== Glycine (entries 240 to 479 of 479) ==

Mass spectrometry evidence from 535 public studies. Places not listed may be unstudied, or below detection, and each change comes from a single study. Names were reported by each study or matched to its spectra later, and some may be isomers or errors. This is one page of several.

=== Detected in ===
• colon (Macaca fascicularis); 1 study
• hepatopancreas (Macrobrachium nipponense); 1 study
• hepatopancreas (Macrobrachium rosenbergii); 1 study
• feces (Manis javanica with Manis pentadactyla); 1 study
• root (Medicago sativa); 1 study
• seed (Medicago truncatula); 1 study
• cultured cells (Microchloropsis gaditana); 1 study
• lung (Mus musculus with Aspergillus fumigatus); 1 study
• brown adipocytes (Mus musculus); 1 study
• sperm (Mus musculus); 1 study
• heart left ventricle (Mus musculus); 1 study
• eosinophils (Mus musculus); 1 study
• feces (Mus musculus with Rhizopus microsporus); 1 study
• BV-2 cells (Mus musculus); 1 study
• tumor-associated macrophages (Mus musculus); 1 study
• frontal lobe (Mus musculus); 1 study
• 4T1 tumor (Mus musculus); 1 study
• MSIE cells (Mus musculus); 1 study
• MC3T3-E1 cells (Mus musculus); 1 study
• mammary epithelial organoids (Mus musculus); 1 study
• subcutaneous adipose tissue (Mus musculus); 1 study
• lung (Mus musculus); 1 study
• colonic contents (Mus musculus); 1 study
• J2 macrophages (Mus musculus); 1 study
• J2 macrophages (Mus musculus with Cowpox virus); 1 study
• gut contents (Mus musculus); 1 study
• intestinal contents (Mus musculus); 1 study
• intestinal contents (Mus musculus with Escherichia coli); 1 study
• stomach (Mus musculus); 1 study
• lens (Mus musculus); 1 study
• lens fiber cells (Mus musculus); 1 study
• epididymal white adipose tissue (Mus musculus); 1 study
• skeletal muscle (Mus musculus); 1 study
• visceral white adipose tissue (Mus musculus); 1 study
• embryonic stem cells (Mus musculus); 1 study
• prostate (Mus musculus); 1 study
• placenta (Mus musculus); 1 study
• fetal serum (Mus musculus); 1 study
• Th1 cells (Mus musculus); 1 study
• entorhinal cortex (Mus musculus); 1 study
• primary visual cortex (Mus musculus); 1 study
• bone marrow-derived macrophages (Mus musculus); 1 study
• mIMCD-3 cells (Mus musculus); 1 study
• uterus (Mus musculus); 1 study
• peritoneal macrophages (Mus musculus); 1 study
• renal cortex (Mus musculus); 1 study
• renal medulla (Mus musculus); 1 study
• macrophages (Mus musculus); 1 study
• striatum (Mus musculus); 1 study
• RAW264.7 cells (Mus musculus); 1 study
• spleen (Mus musculus); 1 study
• spleen (Mus musculus with Vibrio parahaemolyticus); 1 study
• leaf (Nicotiana tabacum with Enterobacter hormaechei); 1 study
• head kidney monocytes/macrophages (Oreochromis niloticus); 1 study
• blood plasma (Oryctolagus cuniculus); 1 study
• longissimus dorsi muscle (Oryctolagus cuniculus); 1 study
• feces (Ovis aries); 1 study
• blood serum (Ovis aries); 1 study
• rumen contents (Ovis aries); 1 study
• fruit (Panax ginseng); 1 study
• root (Panicum virgatum with Laccaria bicolor); 1 study
• rhizome (Paris fargesii); 1 study
• rhizome (Paris forrestii); 1 study
• rhizome (Paris polyphylla); 1 study
• rhizome (Paris polyphylla var. yunnanensis); 1 study
• gill (Penaeus vannamei); 1 study
• hepatopancreas (Penaeus vannamei); 1 study
• cultured cells (Phaeodactylum tricornutum); 1 study
• mycelium (Phytophthora nicotianae); 1 study
• leaf (Pisum sativum); 1 study
• hemolymph (Plagiodera versicolora); 1 study
• phloem (Populus tremula); 1 study
• cambium (Populus tremula); 1 study
• expanding xylem (Populus tremula); 1 study
• mature xylem (Populus tremula); 1 study
• root (Populus tremula × Populus tremuloides); 1 study
• root (Populus trichocarpa); 1 study
• cultured cells (Prochlorococcus marinus); 1 study
• cultured cells (Pseudomonas aeruginosa); 1 study
• cultured cells (Pseudomonas putida); 1 study
• colon (Rattus norvegicus); 1 study
• esophagus (Rattus norvegicus); 1 study
• blood plasma (Rattus norvegicus); 1 study
• urine (Rattus norvegicus); 1 study
• NRK-49F cells (Rattus norvegicus); 1 study
• cultured cells (Salmonella enterica); 1 study
• intestine (Seriola dumerili); 1 study
• liver (Silurus meridionalis); 1 study
• intestinal contents (Siniperca chuatsi); 1 study
• ovary (Solanum lycopersicum); 1 study
• tuber (Solanum tuberosum); 1 study
• biofilm (Staphylococcus aureus); 1 study
• cultured cells (Streptococcus pyogenes); 1 study
• cultured cells (Streptomyces clavuligerus); 1 study
• embryo (Strongylocentrotus purpuratus); 1 study
• feces (Sus scrofa); 1 study
• cervix (Sus scrofa); 1 study
• jejunum (Sus scrofa); 1 study
• liver (Sus scrofa); 1 study
• ileum (Sus scrofa); 1 study
• cultured cells (Synechococcus sp.); 1 study
• cultured cells (Thalassiosira sp.); 1 study
• grain (Triticum turgidum); 1 study
• leaf (Undaria pinnatifida); 1 study
• cultured cells (Vibrio parahaemolyticus); 1 study
• berry (Vitis vinifera); 1 study
• leaf (Vitis vinifera); 1 study
• cultured cells (Yarrowia lipolytica); 1 study
• soil (microbial community); 1 study
• agricultural soil (microbial community); 1 study
• grassland soil (microbial community); 1 study
• hindgut (microbial community with Apis mellifera); 1 study
• fermented soybean (microbial community with Glycine max); 1 study
• kefir (microbial community with Bos taurus); 1 study
• hot spring microbial mat (microbial community); 1 study
• supragingival dental plaque (microbial community with Homo sapiens); 1 study
• rhizosphere soil (microbial community with Arachis hypogaea); 1 study
• rhizosphere soil (microbial community with Glycine max); 1 study
• sediment porewater (microbial community); 1 study

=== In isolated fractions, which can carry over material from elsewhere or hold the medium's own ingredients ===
• seedling, exudate (Arabidopsis thaliana); 1 study
• leaf surface, surface wash (Arabidopsis thaliana); 1 study
• culture medium (Bos taurus with Candida albicans); 1 study
• culture medium (Bos taurus with Staphylococcus aureus); 1 study
• culture medium (Bos taurus with Candida albicans with Staphylococcus aureus); 1 study
• duodenum, mucus (Camelus bactrianus); 1 study
• jejunum, mucus (Camelus bactrianus); 1 study
• ileum, mucus (Camelus bactrianus); 1 study
• cultured cells, culture medium (Enterococcus faecalis); 1 study
• cultured cells, culture medium (Enterococcus faecium); 1 study
• cultured cells, cell extract (Escherichia coli); 1 study
• cultured cells, outer membrane vesicles (Escherichia coli); 1 study
• culture medium (Escherichia coli); 1 study
• cell lysate, cell extract (Escherichia coli); 1 study
• cultured cells, culture medium (Escherichia coli); 1 study
• glioblastoma stem cells, culture medium (Homo sapiens); 1 study
• glioblastoma stem cells, culture medium (Homo sapiens with Rattus norvegicus); 1 study
• leaf, apoplast (Hordeum vulgare); 1 study
• leaf, apoplast (Hordeum vulgare with Xanthomonas translucens); 1 study
• cultured cells, culture medium (Lacticaseibacillus rhamnosus); 1 study
• cultured cells, culture medium (Lactiplantibacillus plantarum); 1 study
• cultured cells, outer membrane vesicles (Lactococcus lactis); 1 study
• leaf surface, surface exudates (Lactuca sativa with Escherichia coli); 1 study
• cultured cells, culture medium (Limosilactobacillus fermentum); 1 study
• cultured cells, culture medium (Morganella morganii); 1 study
• MSIE cells, culture medium (Mus musculus); 1 study
• mammary epithelial organoids, culture medium (Mus musculus); 1 study
• mammary gland, culture medium (Mus musculus); 1 study
• adipocytes differentiated from stromal vascular cells, culture medium (Mus musculus); 1 study
• root, root exudates (Musa acuminata); 1 study
• cultured cells, culture medium (Proteus mirabilis); 1 study
• cultured cells, culture medium (Providencia stuartii); 1 study
• brain organoids, culture medium (Rattus norvegicus); 1 study
• cultured cells, culture medium (Rhizopus microsporus); 1 study
• cultured cells, culture medium (Saccharomyces cerevisiae); 1 study
• cultured cells, culture medium (Staphylococcus aureus); 1 study
• cultured cells, culture medium (Streptomyces sp. HU2014); 1 study
• cultured cells, culture medium (Trypanosoma congolense); 1 study
• culture medium (Trypanosoma congolense); 1 study
• seawater, dissolved fraction (microbial community); 1 study
• synthetic bacterial community culture, culture medium (microbial community); 1 study
• coral reef seawater, dissolved organic matter (microbial community); 1 study

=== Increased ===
• podophyllotoxin (20 mg/kg/day) vs control — serum of Sprague-Dawley rats — 3.7× (n=7)
• 10 µM niclosamide vs DMSO vehicle, both SARS-CoV-2-infected (24 h) — human Calu-3 lung adenocarcinoma cells — 1.6× (n=4)
• 6400 µmol/L uric acid (48 h) vs plain MRS medium — conditioned MRS culture medium of Limosilactobacillus fermentum strain M5e grown anaerobically — 4.5× (n=3)
• micrococcin P1 plasmid pD4-19 vs plasmid-free — Staphylococcus aureus RN4220 cells grown 5 h in basic medium — 1.7× (n=3)
• 70 vs 30 days after pollination — embryos of developing Juglans mandshurica fruit — 16× (n=3)
• 90 vs 30 days after pollination — embryos of developing Juglans mandshurica fruit — 8.9× (n=3)
• DSS-induced colitis vs untreated control — feces of adult C57BL/6J mice — 3.5× (n=8)
• antibiotic cocktail (3 days) vs untreated — faeces of 8-week-old male C57BL/6 mice — 1.6× (n=38)
• infants vs their mothers — human feces — 2.6× (n=57)
• inflammatory bowel disease vs healthy controls — human feces — 2.7× (n=43)
• day 20 post-fermentation vs day 0 steamed beans — black soybeans during Sojae Semen Praeparatum fermentation — 2.7× (n=3)
• cardiomyocyte-specific Zeb1 knockout vs Zeb1 fl/fl littermates — hearts of mice — 1.8× (n=6)
• podophyllotoxin (20 mg/kg/day) vs control — kidney of Sprague-Dawley rats — 12× (n=7)
• ecotype GS2 vs ecotype GS1, both with normal potassium — leaves of wild soybean (Glycine soja) seedlings — 2.4× (n=4)
• stepwise salt acclimation to 25 mM NaCl vs no salt — rosette leaves of soil-grown Arabidopsis thaliana Col-0 plants — 1.8× (n=6)
• stepwise salt acclimation to 75 mM NaCl vs no salt — rosette leaves of soil-grown Arabidopsis thaliana Col-0 plants — 3.9× (n=6)
• stepwise NaCl to 50 mM vs no added salt — rosette leaves of soil-grown Arabidopsis thaliana Col-0 plants — 2.4× (n=5)
• stepwise acclimation to 25 mM NaCl vs no added salt — rosette leaves of soil-grown Arabidopsis thaliana Col-0 plants — 1.6× (n=6)
• stepwise acclimation to 50 mM NaCl vs no added salt — rosette leaves of soil-grown Arabidopsis thaliana Col-0 plants — 3.5× (n=6)
• stepwise acclimation to 75 mM NaCl vs no added salt — rosette leaves of soil-grown Arabidopsis thaliana Col-0 plants — 4.6× (n=6)
• postnatal day 3 vs embryonic day 18 — lenses of wild-type C57BL/6J mice — 1.6× (n=4)
• intermittent fasting vs control — liver tissue of mice with MAFLD-associated hepatocellular carcinoma — 1.8× (n=5)
• tumor (oncogenes induced) vs normal (never induced) — spent culture medium of 3D organoids grown from primary mammary epithelial cells of TetO-cMYC/TetO-Neu/MMTV-rtTA mice — 1.7× (n=4)
• pollinated vs unpollinated, 2 days after anthesis, wild type — ovaries of Solanum lycopersicum cv. Micro-Tom plants — 6× (n=6)
• pollinated vs unpollinated, 4 days after anthesis, wild type — ovaries of Solanum lycopersicum cv. Micro-Tom plants — 3.5× (n=6)
• procera mutant vs wild type, unpollinated, 2 days after anthesis — ovaries of Solanum lycopersicum cv. Micro-Tom plants — 8.4× (n=6)
• procera mutant vs wild type, unpollinated, 4 days after anthesis — ovaries of Solanum lycopersicum cv. Micro-Tom plants — 5.6× (n=6)
• oligomycin (1 µM overnight) vs untreated, wild type — human Ramos Burkitt lymphoma cells — 1.6× (n=4)
• stepwise NaCl to 100 mM vs no salt — shoots of 28-day-old soil-grown Lotus japonicus Gifu plants — 1.9× (n=7)
• stepwise NaCl to 150 mM vs no salt — shoots of 28-day-old soil-grown Lotus japonicus Gifu plants — 2.4× (n=7)
• 50 mM NaCl from germination vs no salt — shoots of 28-day-old soil-grown Lotus japonicus Gifu plants — 1.8× (n=7)
• gradual acclimation to 100 mM NaCl vs no salt — shoots of 28-day-old soil-grown Lotus japonicus Gifu plants — 1.6× (n=7)
• gradual acclimation to 150 mM NaCl vs no salt — shoots of 28-day-old soil-grown Lotus japonicus Gifu plants — 1.9× (n=7)
• 50 mM NaCl from germination vs no salt — shoots of 28-day-old soil-grown Lotus japonicus Gifu plants — 1.5× (n=7)
• 50 mM NaCl from day 8 vs no salt — shoots of soil-grown Lotus japonicus Gifu plants at 28 days — 1.6× (n=6)
• NaCl stepwise to 100 mM vs no salt — shoots of soil-grown Lotus japonicus Gifu plants at 28 days — 2.2× (n=6)
• NaCl stepwise to 150 mM vs no salt — shoots of soil-grown Lotus japonicus Gifu plants at 28 days — 3.4× (n=6)
• 50 mM NaCl from germination vs no salt — shoots of soil-grown Lotus japonicus Gifu plants at 28 days — 1.7× (n=6)
• high-fat diet vs normal diet, both with vehicle — abdominal subcutaneous adipose tissue of C57BL/6J mice — 1.6× (n=6)

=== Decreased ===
• stationary phase vs exponential phase, axenic amastigotes — axenic amastigotes of Leishmania lainsoni EGFP clone — 5.9× (n=4)
• potassium antimonyl tartrate (48 h) vs untreated exponential phase, axenic amastigotes — axenic amastigotes of Leishmania lainsoni EGFP clone — 3.2× (n=4)
• chronic restraint stress vs no stress — caecal contents of male rats — 1.9× (n=6)
• Envigo (hyperparasitemia-susceptible) vs Jackson (resistant) vendor mice — cecal content of 7-week-old female C57BL/6 mice — 1.6× (n=6)
• ASN2 deletion vs wild type — Candida glabrata cells cultured in DMEM for 3 h — 2× (n=6)
• atg1Δ vs ATG1-complemented, 72 h after inoculation — Candida albicans cells grown in YPD batch culture — 2.7× (n=3)
• 48 h vs 24 h after inoculation (after glucose depletion), ATG1-complemented strain — Candida albicans cells grown in YPD batch culture — 4.1× (n=3)
• 72 h vs 24 h after inoculation (after glucose depletion), ATG1-complemented strain — Candida albicans cells grown in YPD batch culture — 3× (n=3)
• pooled human serum vs RPMI 1640 medium — cells of Streptococcus pyogenes strain 5448 (M1T1) — 4× (n=6)
• pooled human serum vs RPMI 1640 medium — cells of Streptococcus pyogenes strain PS006 (M28) — 8.1× (n=6)
• pooled human serum vs RPMI 1640 medium — cells of Streptococcus pyogenes strain PS003 (M77) — 4.2× (n=6)
• spxB mutant vs wild type — Streptococcus pneumoniae D39 cells grown in chemically defined medium — 1.6× (n=6)
• acetate vs glucose as carbon source — Escherichia coli K-12 cells grown in shake flasks — 1.6× (n=3)
• galactose vs glucose as carbon source — Escherichia coli K-12 cells grown in shake flasks — 1.8× (n=3)
• glucosamine vs glucose as carbon source — Escherichia coli K-12 cells grown in shake flasks — 1.6× (n=3)
• glycerol vs glucose as carbon source — Escherichia coli K-12 cells grown in shake flasks — 1.8× (n=3); this study has 4 more such comparisons
• adapted citZ mutant vs initial transformant, both carrying pD4-19 — Staphylococcus aureus RN4220 cells grown 5 h in basic medium — 3.3× (n=3)
• 36-38 h vs 4-6 h after laying, dsGFP control embryos — embryos laid by blood-fed Anopheles gambiae females — 2.2× (n=3)
• Pkm2 knockout (4-hydroxytamoxifen-induced Cre-ER) vs wild type — immortalized mouse embryonic fibroblasts (Pkm2 floxed, Cre-ER) — 1.6× (n=4)
• IL-33 vs DMSO vehicle — cultured mouse eosinophils — 1.5× (n=5)
• functional constipation vs healthy — feces of adults — 1.8× (n=21)
• multiplex Hd2/Hd4/Hd5/GS3/GN1a/Sd1 mutant vs wild type — dehusked grain of Hassawi red rice (Oryza sativa) — 1.5× (n=3)
• 2.5 mM metformin vs untreated (48 h), both in 5 mM glucose — human HepG2 hepatocellular carcinoma cells — 2.6× (n=6)
• enolase (los2) mutant vs wild type — mature rosette leaves of 35-day-old Arabidopsis thaliana Col-0 plants grown in short days — 7.6× (n=6)
• yogurt (fermented) vs non-fermented milk — lyophilized dairy products made from cow's milk — 3.3× (n=5)
• amphotericin B-resistant line D vs parental wild type — cultured Leishmania mexicana M379 promastigotes — 1.9× (n=4)
• 14 vs 7 days after flowering, cultivar 9311 — developing grains of field-grown rice (Oryza sativa) — 14× (n=4)
• cultivar Emerald Tassels vs Coral Fountain — mature grains of Amaranthus caudatus — 1.7× (n=3)
• 2-day recovery after heat vs unstressed control — whole 11-day-old Arabidopsis thaliana Col-0 seedlings grown on agar plates — 9.1× (n=3)
• gradual NaCl up to 150 mM vs no added salt — shoots of Lotus burttii B303 plants — 5.1× (n=6)
• gradual NaCl up to 150 mM vs no added salt — shoots of Lotus japonicus MG-20 plants — 2.4× (n=6)
• gradual NaCl up to 150 mM vs no added salt — shoots of Lotus uliginosus LE G27 plants — 2.6× (n=5)
• acute wound edge day 1 vs unwounded skin — skin biopsies from the lower leg of older human adults — 1.7× (n=13)
• acute wound edge day 7 vs unwounded skin — skin biopsies from the lower leg of older human adults — 2.2× (n=13)
• chronic venous ulcer edge vs unwounded skin — skin biopsies from the lower leg of older human adults — 2.3× (n=9)
• deoxynivalenol vs water mock at 24 h, near-isogenic line C2 — treated spikelets with rachis from flowering ears of Triticum aestivum — 2.3× (n=5)
• Acetobacter fabarum growth (72 h) vs mock incubation (72 h) — sterile-filtered whey from cow milk fermented 72 h by Lactococcus lactis — 3.2× (n=3)
• 1 µM coronatine from day 0 vs untreated, harvested on day 27 — whole plants of Lemna paucicostata (Lemna aequinoctialis) grown in liquid half-strength MS medium — 1.9× (n=4)
• 1 µM coronatine from day 0 vs untreated, harvested on day 32 — whole plants of Lemna paucicostata (Lemna aequinoctialis) grown in liquid half-strength MS medium — 1.7× (n=4)
• 1 µM coronatine from day 28 vs untreated, harvested on day 32 — whole plants of Lemna paucicostata (Lemna aequinoctialis) grown in liquid half-strength MS medium — 2× (n=4)